# Metabolites in mouse hearts after ischemia/reperfusion (positive ion mode)

Whole mouse hearts collected after experimental ischemia/reperfusion were extracted with cold methanol and profiled by untargeted LC-MS in positive ion mode. The mice carry floxed Trim47 alleles without Cre and are the controls for a cardiomyocyte-specific knockout of TRIM47, an E3 ubiquitin ligase induced in cardiomyocytes during ischemia/reperfusion.

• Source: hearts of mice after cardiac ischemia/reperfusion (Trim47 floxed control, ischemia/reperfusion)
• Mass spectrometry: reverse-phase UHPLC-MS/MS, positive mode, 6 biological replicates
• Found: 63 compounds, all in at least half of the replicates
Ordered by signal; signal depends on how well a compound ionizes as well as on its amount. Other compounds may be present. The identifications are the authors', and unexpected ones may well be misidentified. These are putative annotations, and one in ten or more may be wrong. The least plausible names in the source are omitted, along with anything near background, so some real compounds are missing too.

rank,name
1,Choline
2,LPC 18:1
3,Methionine
4,Valine
5,Carnitine
6,Glutamic acid
7,CAR 2:0
8,CAR 16:0
9,Glutamine
10,LPC 16:1
11,CAR 18:0
12,Taurine
13,Lysine
14,CAR 14:0
15,CAR 16:1
16,Isoleucine
17,Sphinganine
18,Proline
19,2-Aminoadipic acid
20,5'-Methylthioadenosine
21,Aspartic acid
22,Xanthosine
23,LPE 18:2
24,LPE 16:0
25,Cytosine
26,Phosphocholine
27,Asparagine
28,Dimethylarginine
29,CAR 5:0
30,Arginine
31,CAR 4:0
32,CAR 12:0
33,Adenine
34,CAR 12:1
35,Spermidine
36,CAR 14:2
37,Glutathione disulfide
38,CAR 6:0
39,"N6,N6,N6-Trimethyllysine"
40,MG 16:0
41,Acetylcholine
42,Isocitric acid
43,DG 18:1_20:4
44,PC 18:0_18:2
45,Trimethylamine N-oxide
46,CAR 4:0;OH
47,MG 18:2
48,DG 18:1_18:1
49,CMP
50,ADP
51,DG 16:0_18:1
52,Thiamine
53,Phenylalanine
54,LPC 20:4
55,S-Adenosylmethionine
56,Stearoyl ethanolamide
57,PE P-18:0/20:4
58,Adenylosuccinic acid
59,Corticosterone
60,"N2,N2-Dimethylguanosine"
61,ATP
62,PC 18:0_22:6
63,Cer 18:1;O2/16:0

Besides choline and free amino acids, the list holds a long series of acylcarnitines from acetylcarnitine to C18 species, the carriers that bring fatty acids into mitochondria for beta-oxidation, the heart's main fuel source. Taurine, a very abundant osmolyte in cardiac muscle, is also prominent. Positive ion mode favours basic and zwitterionic compounds, so organic acids are poorly represented here.